## Negative-mode metabolites in the lower esophagus of sham-operated Wistar rats

Tissue from the lower esophagus of male Wistar rats was extracted in methanol–water and profiled by untargeted reverse-phase LC-MS in negative ion mode. These sham rats had a laparotomy with suturing but no reflux surgery, and were then given saline by gavage twice daily for 14 days. They serve as the baseline for a surgical model of reflux esophagitis.

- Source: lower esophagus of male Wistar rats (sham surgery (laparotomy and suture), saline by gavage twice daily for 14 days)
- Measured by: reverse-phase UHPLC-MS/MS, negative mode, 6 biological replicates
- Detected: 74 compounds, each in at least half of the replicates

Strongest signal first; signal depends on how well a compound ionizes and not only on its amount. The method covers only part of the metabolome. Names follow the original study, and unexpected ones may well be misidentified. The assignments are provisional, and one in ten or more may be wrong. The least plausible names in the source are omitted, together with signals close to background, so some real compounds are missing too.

- LPC 18:0
- LPC 18:1
- LPC 18:2
- IMP
- Glutathione disulfide
- Malic acid
- LPE P-16:0
- LPC 20:4
- LPC 16:0
- UDP-N-acetylglucosamine
- LPE 18:2
- LPE 18:0
- Ribose 5-phosphate
- Uric acid
- LPE 20:4
- Citric acid
- LPE 16:0
- Isocitric acid
- N-Acetylneuraminic acid
- LPS 18:1
- Pantetheine 4'-phosphate
- LPI 20:4
- Uridine
- LPC 16:1
- ADP
- LPE 22:6
- FAD
- N-Acetylaspartic acid
- Xanthosine
- Aspartic acid
- Cholic acid
- GMP
- UDP-galactose
- 3-Hydroxybutyric acid
- LPE 22:4
- Phenol sulfate
- Xanthine
- LPC 20:3
- p-Cresol glucuronide
- LPE 16:1
- Indoxyl sulfate
- LPC 14:0
- CMP
- Glycerol 3-phosphate
- LPC 22:5
- Citrulline
- Taurodeoxycholic acid
- Pyruvic acid
- 13-HODE
- Deoxycholic acid
- LPE 22:5
- 2-Hydroxyglutaric acid
- Hydroxyphenyllactic acid
- 12,13-DiHOME
- Tauro-beta-muricholic acid
- Suberic acid
- Tyrosine
- FMN
- Phenylalanine
- Tryptophan
- Hippuric acid
- Ile-Pro
- Sebacic acid
- 4'-Phosphopantothenic acid
- Dephospho-CoA
- Deoxyinosine
- Serine
- Glutaric acid
- 2-Oxoglutaric acid
- N-Acetylglutamic acid
- Deoxyuridine
- Asn-Leu
- Ser-Leu
- Deoxyguanosine

Lysophosphatidylcholines and lysophosphatidylethanolamines make up much of the top of the list, alongside nucleotides such as IMP and the oxidized glutathione dimer. Glutathione disulfide can form partly during extraction. Gut-microbial co-metabolites such as indoxyl sulfate, phenol sulfate, p-cresol glucuronide and hippuric acid are also present, and most likely arrive with the blood in the tissue.